PE 38:8

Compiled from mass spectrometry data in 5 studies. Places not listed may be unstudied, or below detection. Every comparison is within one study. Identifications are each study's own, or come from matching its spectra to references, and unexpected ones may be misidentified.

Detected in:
• young adult (Caenorhabditis elegans) | 1 study
• kidney marrow (Danio rerio) | 1 study
• liver (Mus musculus) | 1 study
• ovary (Mytilus edulis) | 1 study
• testis (Mytilus edulis) | 1 study
• ocean water column (microbial community) | 1 study

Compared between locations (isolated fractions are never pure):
• ovary vs testis — Mytilus edulis — 15x lower (n=43)